**Guanidoacetic acid**

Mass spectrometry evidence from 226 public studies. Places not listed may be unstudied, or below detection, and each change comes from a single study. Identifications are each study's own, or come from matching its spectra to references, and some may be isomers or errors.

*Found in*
  blood plasma (Homo sapiens) [23 studies]
  feces (Homo sapiens) [18 studies]
  feces (Mus musculus) [18 studies]
  blood serum (Mus musculus) [18 studies]
  liver (Mus musculus) [14 studies]
  blood serum (Homo sapiens) [13 studies]
  urine (Homo sapiens) [13 studies]
  blood plasma (Mus musculus) [5 studies]
  blood serum (Rattus norvegicus) [5 studies]
  cecal contents (Mus musculus) [4 studies]
  brain (Mus musculus) [3 studies]
  blood serum (Sus scrofa) [3 studies]
  blood plasma (Bos taurus) [2 studies]
  blood serum (Bos taurus) [2 studies]
  HepG2 cells (Homo sapiens) [2 studies]
  breast milk (Homo sapiens) [2 studies]
  gastrocnemius muscle (Mus musculus) [2 studies]
  heart (Mus musculus) [2 studies]
  kidney (Mus musculus) [2 studies]
  cerebral cortex (Mus musculus) [2 studies]
  quadriceps muscle (Mus musculus) [2 studies]
  grain (Oryza sativa) [2 studies]
  salivary gland (Aedes aegypti) [1 study]
  seed (Amaranthus caudatus) [1 study]
  seed (Amaranthus cruentus) [1 study]
  seed (Amaranthus hypochondriacus) [1 study]
  liver (Aquarana catesbeiana) [1 study]
  coelomic fluid (Azumapecten farreri) [1 study]
  liver (Bos grunniens) [1 study]
  rectal contents (Bos taurus) [1 study]
  rumen fluid (Bos taurus) [1 study]
  feces (Bos taurus) [1 study]
  mammary gland (Bos taurus) [1 study]
  skin (Capra hircus) [1 study]
  rectal contents (Capra hircus) [1 study]
  ovary (Capra hircus) [1 study]
  feces (Cervus elaphus) [1 study]
  antler tip mesenchyme (Cervus nippon) [1 study]
  larva (Danio rerio) [1 study]
  epidermis (Epinephelus fuscoguttatus x Epinephelus lanceolatus) [1 study]
  feces (Felis catus) [1 study]
  feces (Gallus gallus) [1 study]
  liver (Gallus gallus) [1 study]
  HEK293 cells (Homo sapiens) [1 study]
  liver (Homo sapiens) [1 study]
  colorectal tumor (Homo sapiens) [1 study]
  carotid atherosclerotic plaque (Homo sapiens) [1 study]
  colostrum (Homo sapiens) [1 study]
  U2OS cells (Homo sapiens) [1 study]
  dried blood spot (Homo sapiens) [1 study]
  AGS cells (Homo sapiens) [1 study]
  THLE-2 cells (Homo sapiens) [1 study]
  monocytes (Homo sapiens) [1 study]
  kidney (Homo sapiens) [1 study]
  breast (Homo sapiens) [1 study]
  bronchial epithelial lining fluid (Homo sapiens) [1 study]
  nasal lavage fluid (Homo sapiens) [1 study]
  sputum (Homo sapiens) [1 study]
  Ramos cells (Homo sapiens) [1 study]
  colorectal cancer organoids (Homo sapiens) [1 study]
  B cells (Homo sapiens) [1 study]
  B cells (Homo sapiens with Human gammaherpesvirus 4) [1 study]
  skin (Homo sapiens) [1 study]
  patient-derived xenograft tumor (Homo sapiens with Mus musculus) [1 study]
  breast tumor (Homo sapiens) [1 study]
  meconium (Homo sapiens) [1 study]
  blood plasma (Homo sapiens with Trypanosoma brucei) [1 study]
  saliva (Homo sapiens) [1 study]
  uterine fluid (Homo sapiens) [1 study]
  SCC13 cells (Homo sapiens) [1 study]
  HSC-3 cells (Homo sapiens) [1 study]
  glioblastoma xenograft (Homo sapiens with Mus musculus) [1 study]
  ascending aorta (Homo sapiens) [1 study]
  colorectum (Homo sapiens) [1 study]
  OVCAR-8 cells (Homo sapiens) [1 study]
  THP-1 cells (Homo sapiens) [1 study]
  pancreas (Homo sapiens) [1 study]
  Panc 10.05 cells (Homo sapiens) [1 study]
  ISE6 cells (Ixodes scapularis) [1 study]
  ISE6 cells (Ixodes scapularis with Anaplasma phagocytophilum) [1 study]
  ISE6 cells (Ixodes scapularis with Borrelia burgdorferi) [1 study]
  ISE6 cells (Ixodes scapularis with Rickettsia buchneri) [1 study]
  anterior insular cortex (Macaca fascicularis) [1 study]
  parietal cortex (Macaca fascicularis) [1 study]
  primary visual cortex (Macaca fascicularis) [1 study]
  colon (Macaca fascicularis) [1 study]
  seed (Medicago truncatula) [1 study]
  glioblastoma (Mus musculus) [1 study]
  hippocampus (Mus musculus) [1 study]
  duodenal contents (Mus musculus) [1 study]
  jejunal contents (Mus musculus) [1 study]
  ileal contents (Mus musculus) [1 study]
  colon contents (Mus musculus) [1 study]
  femur (Mus musculus) [1 study]
  MPC-5 cells (Mus musculus) [1 study]
  heart left ventricle (Mus musculus) [1 study]
  feces (Mus musculus with Rhizopus microsporus) [1 study]
  colon (Mus musculus) [1 study]
  RAW264.7 cells (Mus musculus) [1 study]
  tumor-associated macrophages (Mus musculus) [1 study]
  4T1 tumor (Mus musculus) [1 study]
  MSIE cells (Mus musculus) [1 study]
  MC3T3-E1 cells (Mus musculus) [1 study]
  lung (Mus musculus) [1 study]
  colonic contents (Mus musculus) [1 study]
  gut contents (Mus musculus) [1 study]
  stomach (Mus musculus) [1 study]
  epididymal white adipose tissue (Mus musculus) [1 study]
  skeletal muscle (Mus musculus) [1 study]
  visceral white adipose tissue (Mus musculus) [1 study]
  embryonic stem cells (Mus musculus) [1 study]
  prostate (Mus musculus) [1 study]
  placenta (Mus musculus) [1 study]
  fetal serum (Mus musculus) [1 study]
  bone marrow-derived macrophages (Mus musculus) [1 study]
  striatum (Mus musculus) [1 study]
  liver (Oncorhynchus mykiss) [1 study]
  abdominal aorta (Oryctolagus cuniculus) [1 study]
  blood plasma (Ovis aries) [1 study]
  blood plasma (Rattus norvegicus) [1 study]
  liver (Rattus norvegicus) [1 study]
  colon (Rattus norvegicus) [1 study]
  cecal content (Rattus norvegicus) [1 study]
  kidney (Rattus norvegicus) [1 study]
  urine (Rattus norvegicus) [1 study]
  NRK-49F cells (Rattus norvegicus) [1 study]
  cervix (Sus scrofa) [1 study]
  liver (Sus scrofa) [1 study]
  heart (Sus scrofa) [1 study]
  ileum (Sus scrofa) [1 study]
  feces (Taeniopygia guttata) [1 study]
  grassland soil (microbial community) [1 study]
  compost (microbial community) [1 study]
  supragingival dental plaque (microbial community with Homo sapiens) [1 study]

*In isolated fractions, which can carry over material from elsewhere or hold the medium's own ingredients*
  urine, extracellular vesicles (Homo sapiens) [1 study]
  Ect1/E6E7 cells, culture medium (Homo sapiens) [1 study]
  Ect1/E6E7 cells, culture medium (Homo sapiens with Gardnerella vaginalis) [1 study]
  Ect1/E6E7 cells, culture medium (Homo sapiens with Lactobacillus crispatus) [1 study]
  End1/E6E7 cells, culture medium (Homo sapiens) [1 study]
  End1/E6E7 cells, culture medium (Homo sapiens with Gardnerella vaginalis) [1 study]
  End1/E6E7 cells, culture medium (Homo sapiens with Lactobacillus crispatus) [1 study]
  VK2/E6E7 cells, culture medium (Homo sapiens) [1 study]
  VK2/E6E7 cells, culture medium (Homo sapiens with Gardnerella vaginalis) [1 study]
  VK2/E6E7 cells, culture medium (Homo sapiens with Lactobacillus crispatus) [1 study]
  cultured cells, culture medium (Klebsiella aerogenes) [1 study]
  cultured cells, culture medium (Morganella morganii) [1 study]
  MSIE cells, culture medium (Mus musculus) [1 study]
  cultured cells, culture medium (Proteus mirabilis) [1 study]
  cultured cells, culture medium (Providencia stuartii) [1 study]
  cultured cells, culture medium (Trypanosoma congolense) [1 study]
  culture medium (Trypanosoma congolense) [1 study]

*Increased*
  EDTA blood plasma of adults; transplant recipients without GvHD (day 90) vs healthy sibling donors: 2.7× (n=31)
  EDTA blood plasma of adults; transplant recipients at acute GvHD onset vs healthy sibling donors: 27× (n=12)
  bone marrow-derived macrophages from male C57BL/6 mice, differentiated with L929-conditioned medium; IFN-γ (overnight) vs unstimulated: 3.3× (n=4)
  bone marrow-derived macrophages from male C57BL/6 mice, differentiated with L929-conditioned medium; IFN-γ priming vs none, both LPS-stimulated: 3.4× (n=4)
  bone marrow-derived macrophages from male C57BL/6 mice, differentiated with L929-conditioned medium; LPS (6 h) vs unstimulated: 1.6× (n=4)
  brain tissue (cortex, hippocampus and thalamus) of male C57BL/6J mice; stroke ipsilateral vs sham, 1 day: 2.7× (n=6)
  cecal content of 7-week-old female C57BL/6 mice; Envigo (hyperparasitemia-susceptible) vs Jackson (resistant) vendor mice: 1.7× (n=6)
  colon of C57BL/6 mice; fisetin vs untreated, both with DSS-induced colitis: 3.9× (n=6)
  feces of mice; Hypsizygus marmoreus vs none, both on a high-fat diet: 2.5× (n=5)
  feces of Gansu red deer (Cervus elaphus kansuensis); wild vs captive red deer: 1.5× (n=6)
  human feces; inflammatory bowel disease vs healthy controls: 6.4× (n=43)
  feces of female C57BL/6J mice; antibiotic treatment vs untreated: 1.7× (n=8)
  immortalized mouse small intestinal epithelial (MSIE) cells; 2 mM butyrate (2 days) vs untreated: 5× (n=4)
  dorsolateral prostate lobes of 24-week-old FVB mice; Hi-MYC vs wild type, both on control diet: 5.7× (n=6)
  dorsolateral prostate lobes of 24-week-old FVB mice; Hi-MYC vs wild type, both on high-fat diet: 3.3× (n=6)

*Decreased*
  human EDTA blood plasma from adults in HLA-identical sibling stem cell transplant pairs; transplant recipients at acute GVHD onset vs healthy sibling donors: 2.2× (n=26)
  serum of adult COVID-19 patients without major comorbidities; critical vs asymptomatic COVID-19: 1.9× (n=5)
  serum of adult COVID-19 patients without major comorbidities; fatal vs asymptomatic COVID-19: 2.1× (n=16)
  blood serum of 87-week-old female C57BL/6J mice; calorie restriction in two meals (fasted overnight) vs ad libitum feeding (not fasted): 1.5× (n=8)
  feces of mice; high-fat diet vs control diet: 2.4× (n=3)
  dehusked grain of Hassawi red rice (Oryza sativa); multiplex Hd2/Hd4/Hd5/GS3/GN1a/Sd1 mutant vs wild type: 2× (n=3)
  surgically resected human kidney tissue from clear cell renal cell carcinoma patients; ccRCC tumour vs adjacent normal kidney: 11× (n=11)
  left kidneys of male C57BL/6J mice; unilateral ureteral obstruction (14 days) vs sham, Insig1 flox/flox controls: 2.3× (n=5)
  left kidneys of male C57BL/6J mice; unilateral ureteral obstruction (14 days) vs sham, proximal tubule Insig1 knockout: 3.5× (n=5)
  liver of C57BL/6 mice; high-fat high-sucrose diet vs low-fat low-sucrose diet: 1.5× (n=8)
  liver of C57BL/6 mice; postnatal day 56 vs postnatal day 21, vehicle-treated: 2.7× (n=6)
  pancreatic tissue from patients with pancreatic ductal adenocarcinoma; PDAC tumor vs non-tumor pancreatic tissue: 3.4× (n=33)
  mouse RAW 264.7 macrophage cells; H. pylori PMSS1 infection vs uninfected: 18× (n=4)
  human urine; chronic kidney disease vs healthy: 13× (n=9)

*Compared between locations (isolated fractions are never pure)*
  brain tissue (cortex, hippocampus and thalamus) of male C57BL/6J mice; ipsilateral vs contralateral hemisphere, 1 day after stroke: 2.6× higher (n=7)